## Metabolites in salivary glands of untreated Aedes aegypti mosquitoes (negative ion mode)

Salivary glands were dissected from Aedes aegypti mosquitoes that had received no dsRNA injection and no blood meal. These untreated glands were the baseline group in a study of the arylalkylamine N-acetyltransferase aaNAT1 and of blood feeding. Small molecules were extracted in aqueous methanol and measured by targeted LC-MS/MS, using a library of compounds first identified in pooled samples by untargeted screening.

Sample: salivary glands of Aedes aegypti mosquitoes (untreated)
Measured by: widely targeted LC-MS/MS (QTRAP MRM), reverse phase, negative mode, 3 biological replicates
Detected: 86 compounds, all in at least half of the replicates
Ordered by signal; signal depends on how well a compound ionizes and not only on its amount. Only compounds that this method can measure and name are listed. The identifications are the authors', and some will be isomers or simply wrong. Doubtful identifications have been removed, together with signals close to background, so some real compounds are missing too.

LPE 18:1
Galactose
Palmitic acid
Taurine
Glucose 6-phosphate
Pantothenic acid
Glucose
Glutathione
Succinic acid
LPE 16:1
Phosphoethanolamine
LPE 18:3
FA 14:1
Glycerol 3-phosphate
Inositol 1-phosphate
LPE 16:0
Aspartic acid
Cystine
Trehalose
Lauric acid
dGMP
LPA 18:0
Xanthine
Ribulose 5-phosphate
LPE 18:0
Argininosuccinic acid
LPE 14:0
Sedoheptulose 7-phosphate
LPE 18:2
Citric acid
AMP
UDP-N-acetylgalactosamine
Uridine
3-Hydroxybutyric acid
Fumaric acid
ADP-ribose
Uric acid
Malic acid
2-Oxoglutaric acid
N-Acetylglucosamine 1-phosphate
UDP-glucose
Cysteine
2-Hydroxyglutaric acid
Glutaric acid or 3-Ureidopropionic acid
N-Acetylglucosamine 6-phosphate
Oxaloacetic acid
Phosphoserine
FA 18:3
Tryptophan
Stearic acid
UMP
FA 18:2
LPS 18:0
cis-Aconitic acid
LPS 18:1
N-Acetylalanine
LPA 16:1
6-Phosphogluconic acid
Xanthosine
Glucosamine 6-phosphate
Pseudouridine
LPA 16:0
3,4-Dihydroxyphenylacetic acid
2-Hydroxybutyric acid
Ala-Ala
FA 16:1
Caprylic acid
CDP-ethanolamine
2-Hydroxy-3-methylbutyric acid
2-Hydroxyisocaproic acid
3-Hydroxyanthranilic acid
Orotic acid
LPA 18:1
2-Deoxyribose 5-phosphate
Arachidonic acid
Myristic acid
Lactic acid
Alanine
Fructose 1,6-bisphosphate
N-Acetyldopamine
2-Phosphoglyceric acid
ATP
FA 18:1
PC 34:2
Anthranilic acid
Deoxyuridine

Lysophosphatidylethanolamines are prominent, with LPE 18:1 the highest-ranked compound and several other LPE species high in the list. Sugar phosphates, glycerol 3-phosphate, taurine and glutathione also rank high, along with trehalose, the main circulating sugar of insects.